Title: Metabolites in Enterococcus faecium culture supernatant (positive ion mode)

Cell-free supernatant was collected from an Enterococcus faecium strain isolated from healthy chicken feces and grown through three passages in tryptic soy broth. It was analysed by broad-targeted LC-MS/MS in positive ion mode. The broth is a casein and soy digest, so the spent medium mixes unused nutrients with products of bacterial metabolism.

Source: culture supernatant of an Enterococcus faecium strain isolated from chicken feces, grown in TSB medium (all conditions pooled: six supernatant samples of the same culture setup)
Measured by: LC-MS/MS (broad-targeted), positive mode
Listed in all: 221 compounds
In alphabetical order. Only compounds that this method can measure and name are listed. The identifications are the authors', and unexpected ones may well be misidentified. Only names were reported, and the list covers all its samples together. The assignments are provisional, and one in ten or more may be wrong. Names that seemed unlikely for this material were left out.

2'-Deoxyinosine
5'-Methylthioadenosine
5-Aminopentanoic acid
Adenosine
Ala-Arg
Ala-Phe
Ala-Val
Arg-Asn
Arg-Asp
Arg-Glu
Arg-His
Arg-Leu
Arg-Lys
Arg-Met
Arg-Phe
Arg-Ser
Arg-Thr
Arginine
Asn-Asn
Asn-Leu
Asn-Ser
Asn-Trp
Asp-Arg
Asp-Ile
Asp-Phe
Asp-Tyr
Betaine
Biotin
Cadaverine
Carnitine
CDP
Choline
Cyclo(Ala-Pro)
Cyclo(Leu-Phe)
Cyclo(Leu-Pro)
Cyclo(Phe-Pro)
Cyclo(Pro-Glu)
Cyclo(Pro-Pro)
Cyclo(Pro-Val)
Cys-Gly
Cytidine
Cytosine
Deoxyadenosine
Deoxycytidine
GABA
gamma-Glu-Cys
Gln-Gly
Gln-Ile
Gln-Lys
Gln-Phe
Glu-Glu
Glu-Gly
Glu-His
Glu-Ile
Glu-Met
Glu-Phe
Glu-Ser
Glucosamine
Gly-Gln
Gly-Glu
Gly-Ile
Gly-Lys
Gly-Phe
Gly-Thr
Gly-Trp
Gly-Tyr
Glycerophosphocholine
Guanine
Guanosine
His-Leu
His-Phe
His-Pro
His-Tyr
His-Val
Histidine
Ile-Arg
Ile-Asn
Ile-Gln
Ile-Glu
Ile-Gly
Ile-His
Ile-Ile
Ile-Leu
Ile-Lys
Ile-Met
Ile-Ser
Ile-Thr
Ile-Trp
Indole-3-acetic acid
Isoleucine
Leu-Ala
Leu-Arg
Leu-Asn
Leu-Asp
Leu-Glu
Leu-Gly
Leu-Leu
Leu-Met
Leu-Phe
Leu-Thr
Leu-Trp
Leu-Val
Leucine
Lys-Ala
Lys-Gly
Lys-Ile
Lys-Leu
Lys-Lys
Lys-Met
Lys-Phe
Lys-Tyr
Lys-Val
Lysine
Met-Arg
Met-Asn
Met-Gln
Met-Glu
Met-Met
Met-Phe
Met-Ser
Met-Thr
Met-Trp
Met-Tyr
Methionine
N-Acetylglucosamine
Nicotinamide
NMN
Ornithine
Phe-Ala
Phe-Asn
Phe-Glu
Phe-Gly
Phe-Ile
Phe-Leu
Phe-Lys
Phe-Met
Phe-Phe
Phe-Pro
Phe-Ser
Phe-Thr
Phe-Trp
Phe-Tyr
Phe-Val
Phenyllactic acid
Phosphocholine
Pro-Ala
Pro-Arg
Pro-Asn
Pro-Asp
Pro-Gln
Pro-Glu
Pro-Ile
Pro-Leu
Pro-Met
Pro-Phe
Pro-Ser
Pro-Trp
Pro-Tyr
Pro-Val
Putrescine
Pyridoxal
Pyridoxine
Pyroglutamic acid
Riboflavin
S-Adenosylmethionine
Ser-Arg
Ser-Gln
Ser-Glu
Ser-Leu
Ser-Lys
Ser-Phe
Ser-Pro
Ser-Ser
Ser-Trp
Serine
Thiamine
Thiamine monophosphate
Thr-Arg
Thr-Asp
Thr-Glu
Thr-His
Thr-Ile
Thr-Leu
Thr-Phe
Thr-Ser
Thr-Thr
Thr-Tyr
Thymine
Trp-Asp
Trp-Glu
Trp-Ile
Trp-Met
Trp-Phe
Trp-Pro
Trp-Ser
Trp-Thr
Trp-Tyr
Trp-Val
Tryptophan
Tyr-Asp
Tyr-Glu
Tyr-Gly
Tyr-His
Tyr-Leu
Tyr-Lys
Tyr-Met
Tyr-Phe
Tyr-Pro
Tyr-Ser
Tyr-Thr
Tyr-Tyr
Tyramine
Tyrosine
Val-Arg
Val-Glu
Val-His
Val-Ile
Val-Leu
Val-Trp
Val-Tyr
Valine

The list is dominated by dipeptides, which fits a peptone-based medium that the bacteria partly consume and hydrolyse. It also includes several cyclic dipeptides (diketopiperazines), the polyamines putrescine and cadaverine, tyramine, and B vitamins such as thiamine, riboflavin, pyridoxine and biotin. The vitamins and many of the peptides probably come from the broth itself. No uninoculated medium was profiled for comparison.